Liver metabolites in Btg2 knockout versus wild-type mice after hepatic ischemia-reperfusion (HILIC, positive ion mode)

Btg2 is a stress-responsive gene that is induced in the liver during ischemia-reperfusion injury. The study reports that Btg2 promotes degradation of the enzyme FMO1, restricting taurine production and aggravating ferroptosis. Whole-body Btg2 knockout and wild-type mice underwent hepatic ischemia and reperfusion, and liver extracts were profiled by HILIC with positive-mode mass spectrometry.

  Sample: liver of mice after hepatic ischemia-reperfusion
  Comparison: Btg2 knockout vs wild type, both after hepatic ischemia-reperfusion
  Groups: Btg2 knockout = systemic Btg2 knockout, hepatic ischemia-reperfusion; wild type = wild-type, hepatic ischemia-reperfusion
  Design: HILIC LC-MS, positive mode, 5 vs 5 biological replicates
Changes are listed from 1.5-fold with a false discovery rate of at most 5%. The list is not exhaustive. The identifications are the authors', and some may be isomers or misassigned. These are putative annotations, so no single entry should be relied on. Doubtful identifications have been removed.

Of 87 compounds compared, 12 were higher and 5 lower in “Btg2 knockout” than in “wild type”.

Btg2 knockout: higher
compound	fold	same direction in
1-Methylhistamine	8.6-fold	5/5
Ergothioneine	3.2-fold	5/5
Glycerol 3-phosphate	3.2-fold	5/5
Val-His	3.1-fold	5/5
Ser-Ile	2.1-fold	5/5
Ser-Asp	1.7-fold	5/5
ATP	1.7-fold	5/5
Xanthine	1.7-fold	5/5
Pyridoxal	1.7-fold	5/5
Ser-Ala	1.6-fold	5/5
Sphingosine	1.6-fold	5/5
Asparagine	1.5-fold	5/5

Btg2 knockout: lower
compound	fold	same direction in
2-Aminoadipic acid	14-fold	5/5
Carnosine	5.2-fold	5/5
Hypotaurine	2.2-fold	5/5
Saccharopine	2.1-fold	5/5
CAR 2:0	1.5-fold	5/5

Two intermediates of lysine degradation, saccharopine and 2-aminoadipic acid, are both lower in the knockout, the latter strongly. Hypotaurine, the direct precursor of taurine, is also lower, while the antioxidant ergothioneine is higher. Because the knockout is systemic, these changes need not arise in hepatocytes alone.